Lipids detected in wild-type mouse heart by reversed-phase LC-MS (negative ion mode)

Hearts were taken from wild-type mice fed standard chow for eight weeks. They were the control group in a study of Barth syndrome, a disorder of the mitochondrial phospholipid cardiolipin. Lipids were extracted from freeze-dried tissue, separated by reversed-phase chromatography and detected in negative ion mode, which favours acidic and ethanolamine-containing lipids.

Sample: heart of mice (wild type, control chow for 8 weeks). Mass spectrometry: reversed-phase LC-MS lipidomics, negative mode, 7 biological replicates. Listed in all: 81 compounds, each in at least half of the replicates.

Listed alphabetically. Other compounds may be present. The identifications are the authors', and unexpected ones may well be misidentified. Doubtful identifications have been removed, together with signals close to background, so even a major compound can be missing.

- Arachidic acid
- FA 16:1
- FA 18:1
- FA 18:2
- FA 18:3
- FA 20:1
- FA 20:2
- FA 20:4
- FA 20:5
- FA 22:4
- FA 22:5
- FA 22:6
- Heptadecanoic acid
- LPE 16:0
- LPE 18:0
- LPE 18:1
- LPE 18:2
- LPE 20:4
- LPE 22:6
- LPE P-16:0
- LPE P-18:0
- LPE P-18:1
- Myristic acid
- Palmitic acid
- PE O-34:0
- PE O-34:1
- PE O-34:2
- PE O-36:1
- PE O-36:2
- PE O-38:1
- PE O-38:2
- PE O-38:5
- PE O-40:5
- PE O-40:7
- PE P-32:0
- PE P-32:1
- PE P-34:0
- PE P-34:1
- PE P-34:2
- PE P-34:3
- PE P-36:0
- PE P-36:1
- PE P-36:2
- PE P-36:3
- PE P-36:4
- PE P-36:5
- PE P-36:6
- PE P-38:1
- PE P-38:2
- PE P-38:3
- PE P-38:4
- PE P-38:5
- PE P-38:6
- PE P-38:7
- PE P-40:4
- PE P-40:5
- PE P-40:6
- PE P-40:7
- PE P-40:8
- Pentadecanoic acid
- PS 34:1
- PS 34:2
- PS 36:0
- PS 36:1
- PS 36:2
- PS 36:3
- PS 36:4
- PS 38:0
- PS 38:1
- PS 38:2
- PS 38:3
- PS 38:4
- PS 38:5
- PS 38:6
- PS 38:7
- PS 40:4
- PS 40:5
- PS 40:6
- PS 40:7
- PS 40:8
- Stearic acid

The identified species are free fatty acids, lysophosphatidylethanolamines, ether-linked (plasmanyl and plasmenyl) phosphatidylethanolamines and phosphatidylserines. Polyunsaturated chains such as 20:4 and 22:6 occur both as free fatty acids and in lysophosphatidylethanolamines, as expected for cardiac membranes.